**2-Methylbutanal**

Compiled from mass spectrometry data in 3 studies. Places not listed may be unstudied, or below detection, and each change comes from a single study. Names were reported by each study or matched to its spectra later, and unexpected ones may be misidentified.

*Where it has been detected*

• feces (Homo sapiens) [1 study]
• fruiting body (Tuber magnatum) [1 study]
• cheese (microbial community with Bos taurus) [1 study]

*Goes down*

• ripening day 31 vs day 7, complete community, in model smear-ripened cheese made from pasteurized cow's milk with a defined yeast and bacterial community: 3.1-fold (n=3, technical repeats)